Metabolites in culture medium conditioned by human adipocytes in normal glucose (LC-MS)

Cultured adipocytes were kept in medium with a normal glucose concentration, and the medium they had conditioned was collected and profiled by untargeted liquid chromatography–mass spectrometry. The study asks what adipocytes release that can support multiple myeloma cells, with a focus on the ketone body β-hydroxybutyrate. Adipocytes make it through ketogenesis, whose rate-limiting enzyme is HMGCS2. Myeloma cells can burn it through OXCT1-dependent ketolysis.

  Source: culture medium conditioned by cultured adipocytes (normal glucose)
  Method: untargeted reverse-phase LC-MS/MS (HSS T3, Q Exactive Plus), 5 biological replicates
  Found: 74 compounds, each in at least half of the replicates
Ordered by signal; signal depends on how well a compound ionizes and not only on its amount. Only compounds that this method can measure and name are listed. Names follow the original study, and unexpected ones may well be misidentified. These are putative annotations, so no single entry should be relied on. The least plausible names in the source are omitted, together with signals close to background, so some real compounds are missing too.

  Phenylalanine
  Tryptophan
  Choline
  Isoleucine
  Arginine
  Nicotinic acid
  Pyridoxine
  Proline
  PC 16:0_22:6
  PC 16:0_18:1
  Methionine
  PE 18:0_20:4
  Pantothenic acid
  5'-Methylthioadenosine
  Folic acid
  Biotin
  PE 16:0_20:4
  Tyrosine
  Riboflavin
  PE 18:1_20:4
  LPC 20:4
  Citric acid
  PC 14:0_16:0
  Malic acid
  Creatine
  PC 18:1_18:2
  4-Guanidinobutanoic acid
  Lysine
  PE P-18:0/20:4
  Phosphate
  PC 16:0_16:0
  LPC 16:1
  Phenyllactic acid
  LPC 18:1
  Pyridoxal
  PC O-16:0_18:1
  LPC 16:0
  PC 18:0_20:4
  PE 18:0_22:6
  1-Methylnicotinamide
  PE 16:0_18:1
  PE 18:0_18:2
  3-Hydroxy-3-methylglutaric acid
  PI 18:0_20:4
  Ornithine
  Histidine
  Glycerophosphocholine
  Succinic acid
  Glutamic acid
  myo-Inositol
  PE 16:0_18:2
  SM 18:1;O2/18:1
  Xanthine
  S-Adenosylhomocysteine
  PS 18:0_20:4
  3-Hydroxybutyric acid
  PS 18:0_18:1
  Cholesterol
  Glucose
  2-Hydroxyglutaric acid
  Glutamine
  LPC 18:2
  Hypoxanthine
  Xanthosine
  2-Aminoadipic acid
  PI 18:0_20:3
  PE P-16:0/20:4
  CAR 5:0
  Spermidine
  PI 18:0_18:2
  LPC 18:0
  LPE 16:0
  FA 20:4
  PE 18:1_18:2

Nutrients supplied by the medium lead the list: amino acids such as phenylalanine, tryptophan, isoleucine, arginine and proline, and B vitamins such as nicotinic acid, pyridoxine, pantothenic acid, folic acid, biotin and riboflavin. Phosphatidylcholines, phosphatidylethanolamines and lysophosphatidylcholines also appear, and these may come from serum in the medium as well as from the cells. 3-Hydroxybutyric acid and 3-hydroxy-3-methylglutaric acid are detected, but rank low.